Headspace volatiles of a 2017 Cabernet Sauvignon wine from the La Changa vineyard, Baja California

This wine was made from Vitis vinifera Cabernet Sauvignon grapes grown at the La Changa vineyard in the Santo Tomás Valley, Ensenada, Mexico, from the 2017 vintage, and stored in bottle at room temperature before analysis. Its volatile compounds were sampled from the headspace above salted wine with a solid-phase microextraction fiber and analysed by gas chromatography with high-resolution time-of-flight mass spectrometry. Compounds were putatively identified by spectral match, accurate mass and retention index against flavour and NIST libraries. Replicates are repeated analyses of the same wine, not separate wines.

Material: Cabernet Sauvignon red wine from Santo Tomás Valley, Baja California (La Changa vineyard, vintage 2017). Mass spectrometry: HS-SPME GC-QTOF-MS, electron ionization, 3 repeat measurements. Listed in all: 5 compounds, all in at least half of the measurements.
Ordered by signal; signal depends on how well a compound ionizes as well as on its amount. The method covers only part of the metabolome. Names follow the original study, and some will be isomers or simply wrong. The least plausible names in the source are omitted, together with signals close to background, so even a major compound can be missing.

2-Phenylethanol; Diethyl succinate; Hexyl acetate; 4-Methyl-1-pentanol; Acetoin.

2-Phenylethanol and diethyl succinate lead the list, and both come from fermentation. Yeast makes 2-phenylethanol from phenylalanine by the Ehrlich pathway, while diethyl succinate forms as yeast-derived succinic acid is esterified with ethanol. Headspace fiber signals depend on each compound's volatility and affinity for the fiber, so the ranking is not a ranking of concentrations in the wine.